== PG 16:1_18:3 ==

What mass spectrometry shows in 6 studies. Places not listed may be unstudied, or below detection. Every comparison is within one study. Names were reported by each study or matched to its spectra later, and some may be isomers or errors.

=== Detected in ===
shoot (Arabidopsis thaliana); 1 study
leaf (Arabidopsis thaliana); 1 study
leaf (Arabidopsis thaliana with Pseudomonas syringae); 1 study
leaf (Camellia sinensis); 1 study
leaf (Nicotiana tabacum); 1 study
seedling (Oryza sativa); 1 study
shoot (Secale cereale); 1 study